Positive-mode metabolite profile of mock-infected mouse testis

This profile comes from whole testes of mock-infected control mice. They were the baseline in a study showing that the Zika virus protein NS2A blocks translation of CYP17A1, a Leydig-cell enzyme needed to make testosterone. Extracts were analysed by reverse-phase LC-MS/MS in positive ion mode, which captures lysophosphatidylcholines, acylcarnitines, amino acids, nucleosides and neutral steroids.

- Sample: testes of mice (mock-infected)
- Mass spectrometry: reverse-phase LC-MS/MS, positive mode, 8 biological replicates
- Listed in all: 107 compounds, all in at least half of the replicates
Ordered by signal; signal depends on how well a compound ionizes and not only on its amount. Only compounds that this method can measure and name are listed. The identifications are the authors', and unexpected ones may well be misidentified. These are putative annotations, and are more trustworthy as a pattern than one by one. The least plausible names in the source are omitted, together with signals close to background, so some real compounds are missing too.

rank	metabolite
1	LPC 22:6
2	Creatine
3	LPC 16:0
4	Hypoxanthine
5	CAR 18:1
6	LPC 18:0
7	Betaine
8	Docosapentaenoic acid
9	LPC 18:1
10	LPE 22:5
11	Glutathione
12	Inosine
13	gamma-Glu-Leu or Glu-Leu
14	Testosterone
15	LPE 20:4
16	LPC 18:2
17	Nicotinamide
18	LPE 16:0
19	CAR 2:0
20	Choline
21	FA 22:6
22	EPA
23	Sphingosine
24	CAR 16:0
25	Androstenedione
26	Kynurenic acid
27	Dihomo-gamma-linolenic acid
28	PC 36:4
29	Xanthine
30	Phenylalanine
31	LPE 18:2
32	Creatinine
33	Tyrosine
34	LPC 20:5
35	Guanosine
36	Urea
37	Arginine
38	Proline
39	Ile-Pro
40	PC 16:0_18:1
41	Glutamic acid
42	Carnitine
43	Glycerophosphocholine
44	5-Methylcytidine
45	LPC 20:4
46	Riboflavin
47	CAR 18:2
48	LPC 17:0
49	Uracil
50	Glutamine
51	Cytidine
52	Deoxycarnitine
53	N-Acetylneuraminic acid
54	PC 32:1
55	MG 18:1
56	CAR 4:0;OH
57	Pipecolic acid
58	3-Hydroxyisovalerylcarnitine
59	Phosphoethanolamine
60	LPC 16:1 or LPE 19:1
61	CAR 16:0;OH
62	Dihydrouracil
63	Histidine
64	LPC 20:1
65	Methionine
66	Lysine
67	Aspartic acid
68	AMP
69	Phosphocholine
70	Deoxycorticosterone or 17alpha-Hydroxyprogesterone
71	N-Acetylaspartylglutamic acid
72	Xanthosine
73	ADMA
74	N6,N6,N6-Trimethyllysine
75	1-Methylnicotinamide
76	CAR 12:0
77	GMP
78	SM 34:1;O2
79	PC 32:0
80	LPC O-16:0
81	5'-Methylthioadenosine
82	Phosphoserine
83	SDMA or ADMA
84	LPC O-18:0
85	LPC 22:5
86	NADP+
87	LPC 20:3
88	PC 34:2
89	N-Acetylaspartic acid
90	Myristic acid
91	Hexose phosphate
92	CAR 5:0
93	Inositol
94	PC O-16:0/18:1
95	1-Methylguanosine
96	ADP
97	LPC 20:2
98	1-Methyladenosine
99	FA 18:1
100	Anserine
101	FA 20:1
102	LPC 22:4
103	LPE 20:3
104	Deoxyinosine
105	N1-Acetylspermidine
106	Isocitric acid
107	LPC O-18:1

Lysophosphatidylcholines, especially LPC 22:6 and LPC 16:0, rank near the top together with creatine and hypoxanthine. The androgens testosterone and androstenedione, products of Leydig-cell steroidogenesis, are both detected. A range of acylcarnitines from CAR 2:0 to CAR 18:1 also appears, reflecting fatty-acid transport into mitochondria.